# DG 18:2_18:3

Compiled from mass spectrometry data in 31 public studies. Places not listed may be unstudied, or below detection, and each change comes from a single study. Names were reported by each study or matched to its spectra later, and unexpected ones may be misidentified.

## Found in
• blood plasma (Homo sapiens) [4 studies]
• root (Arabidopsis thaliana) [2 studies]
• shoot (Arabidopsis thaliana) [2 studies]
• blood serum (Mus musculus) [2 studies]
• liver (Mus musculus) [2 studies]
• seed (Arabidopsis thaliana) [1 study]
• fruiting body (Auricularia heimuer) [1 study]
• pericarp (Capsicum annuum) [1 study]
• seed (Capsicum annuum) [1 study]
• placenta (Capsicum annuum) [1 study]
• calyx (Capsicum annuum) [1 study]
• fruit stalk (Capsicum annuum) [1 study]
• leaf (Chimonobambusa quadrangularis) [1 study]
• cultured cells (Chlamydomonas reinhardtii) [1 study]
• seed (Coffea arabica) [1 study]
• cultured cells (Emiliania huxleyi) [1 study]
• cultured cells (Emiliania huxleyi with Emiliania huxleyi virus) [1 study]
• mycelium (Fusarium oxysporum) [1 study]
• feces (Homo sapiens) [1 study]
• blood serum (Homo sapiens) [1 study]
• seed (Medicago truncatula) [1 study]
• EO771 cells (Mus musculus) [1 study]
• feces (Mus musculus) [1 study]
• milk (Mus musculus) [1 study]
• blood plasma (Mus musculus) [1 study]
• colonic contents (Mus musculus) [1 study]
• epididymal white adipose tissue (Mus musculus) [1 study]
• skeletal muscle (Mus musculus) [1 study]
• visceral white adipose tissue (Mus musculus) [1 study]
• root (Paeonia lactiflora) [1 study]
• backfat (Sus scrofa) [1 study]
• larva (Thitarodes xiaojinensis) [1 study]
• larva (Thitarodes xiaojinensis with Ophiocordyceps sinensis) [1 study]
• anther (Triticum aestivum) [1 study]
• seed (Vicia faba) [1 study]
• berry (Vitis vinifera) [1 study]

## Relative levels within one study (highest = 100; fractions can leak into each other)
• Capsicum annuum: fruit stalk 100, calyx 54, pericarp 28, placenta 18, down to seed 16

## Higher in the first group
• backfat of finishing pigs; 30% DDGS diet vs control diet: 1.9× (n=6)
• EDTA blood plasma of adults; transplant recipients at acute GvHD onset vs healthy sibling donors: 2.9× (n=12)
• human EDTA blood plasma from adults in HLA-identical sibling stem cell transplant pairs; transplant recipients without GVHD (day 90) vs healthy sibling donors: 1.7× (n=30)
• human EDTA blood plasma from adults in HLA-identical sibling stem cell transplant pairs; transplant recipients at acute GVHD onset vs healthy sibling donors: 1.5× (n=26)
• feces of mice; DSS-induced colitis vs healthy: 86× (n=9)

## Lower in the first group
• blood serum of adult male C57BL/6J mice; high-fat diet vs standard diet, wild type: 4× (n=4)
• blood serum of adult male C57BL/6J mice; high-fat diet vs standard diet, NQO1 transgenic: 3.6× (n=5)
• epididymal white adipose tissue of adult male C57BL/6J mice; high-fat diet vs standard diet, wild type: 4.9× (n=5)
• liver of adult male C57BL/6J mice; high-fat diet vs standard diet, wild type: 9.6× (n=5)
• liver of adult male C57BL/6J mice; high-fat diet vs standard diet, NQO1 transgenic: 4.7× (n=5)
• skeletal muscle of adult male C57BL/6J mice; high-fat diet vs standard diet, wild type: 5.2× (n=5)
• skeletal muscle of adult male C57BL/6J mice; high-fat diet vs standard diet, NQO1 transgenic: 6.4× (n=5)
• visceral white adipose tissue of adult male C57BL/6J mice; high-fat diet vs standard diet, wild type: 5.5× (n=5)
• visceral white adipose tissue of adult male C57BL/6J mice; high-fat diet vs standard diet, NQO1 transgenic: 6.7× (n=5)

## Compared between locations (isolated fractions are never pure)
• Capsicum annuum; calyx vs pericarp: 2× higher (n=3)